TG 18:0_34:2

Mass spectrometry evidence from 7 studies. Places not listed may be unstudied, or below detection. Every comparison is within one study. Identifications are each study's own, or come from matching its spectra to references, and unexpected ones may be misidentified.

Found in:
• N/TERT-1 cells (Homo sapiens): 1 study
• blood serum (Homo sapiens): 1 study
• blood plasma (Homo sapiens): 1 study
• breast cancer cell lines (Homo sapiens): 1 study
• EO771 cells (Mus musculus): 1 study
• blubber (Tursiops truncatus): 1 study

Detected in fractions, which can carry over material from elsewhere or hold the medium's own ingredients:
• BV-2 cells, culture medium (Mus musculus): 1 study

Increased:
• EDTA blood plasma of adults | acute COVID-19 (at hospital admission) vs healthy controls | 1.6x (n=28)
• EDTA blood plasma of adults | 6 months after COVID-19 hospitalization vs healthy controls | 1.6x (n=28)
• mouse EO771 breast cancer cells | palmitoleic acid (5 µM, 2 days) vs DMSO | 3.7x (n=3)